DG 40:3

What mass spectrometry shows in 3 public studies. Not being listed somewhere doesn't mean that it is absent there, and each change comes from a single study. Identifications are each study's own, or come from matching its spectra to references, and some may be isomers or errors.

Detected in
neuroblastoma PDX-derived organoid cells (Homo sapiens): 1 study
breast milk (Homo sapiens): 1 study
heart (Mus musculus): 1 study